Title: Leaf metabolites in the Arabidopsis med18 Mediator mutant 72 h after Pseudomonas syringae infiltration versus mock

Leaves of 5-week-old Arabidopsis thaliana plants carrying a T-DNA insertion in MED18, a subunit of the Mediator head module, were infiltrated with virulent Pseudomonas syringae pv. tomato DC3000 or with 10 mM MgCl2 as a mock control. Leaves were harvested three days later and profiled by reverse-phase LC-MS in positive mode. Mediator is the multi-subunit co-regulator that relays signals from transcription factors to RNA polymerase II.

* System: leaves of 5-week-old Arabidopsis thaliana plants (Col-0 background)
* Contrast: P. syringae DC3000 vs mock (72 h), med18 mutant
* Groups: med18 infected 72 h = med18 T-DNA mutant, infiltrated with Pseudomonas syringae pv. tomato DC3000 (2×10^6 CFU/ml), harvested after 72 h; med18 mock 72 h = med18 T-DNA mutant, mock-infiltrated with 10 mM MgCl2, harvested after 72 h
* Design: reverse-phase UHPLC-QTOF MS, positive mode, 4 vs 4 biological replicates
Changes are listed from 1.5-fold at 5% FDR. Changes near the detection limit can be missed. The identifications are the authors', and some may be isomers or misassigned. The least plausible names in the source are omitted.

Of 44 compounds compared, 26 were higher and 3 lower in “med18 infected 72 h” than in “med18 mock 72 h”.

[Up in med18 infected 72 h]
metabolite,fold,same direction in
Tryptophan,10×,4/4
LPE 16:0,7.1×,4/4
Pipecolic acid,6.5×,4/4
LPC 16:0,6.4×,4/4
LPC 18:0,5.4×,4/4
LPC 18:1,4.7×,4/4
gamma-Glu-Leu,4.2×,4/4
Leucine,4×,4/4
Isoleucine,3.8×,4/4
Methionine,3.7×,4/4
Jasmonoylisoleucine,3.3×,4/4
LPC 18:3,3.3×,4/4
Phenylalanine,3.2×,4/4
Tyrosine,2.9×,4/4
Phe-Glu,2.8×,4/4
gamma-Glu-Ile,2.7×,4/4
LPE 18:2,2.5×,4/4
Hypoxanthine,2.4×,4/4
LPC 18:2,2.2×,4/4
Arginine,2×,4/4
Succinyladenosine,2×,4/4
Asp-Leu,1.7×,4/4
Guanosine,1.6×,4/4
Phe-Val,1.6×,4/4
Glutamine,1.6×,4/4
Adenosine,1.5×,4/4

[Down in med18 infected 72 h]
compound,fold,same direction in
Citrulline,4.7×,4/4
8-Methylsulfinyloctyl isothiocyanate,2×,4/4
Glutamic acid,1.9×,4/4

Pipecolic acid, a signal for systemic acquired resistance, rises 6.5-fold, and the jasmonate conjugate jasmonoyl-isoleucine about 3-fold. Aromatic and branched-chain amino acids and several lysophosphatidylcholines and lysophosphatidylethanolamines also increase, while citrulline falls 4.7-fold. Infected leaves contain bacterial cells as well as plant tissue.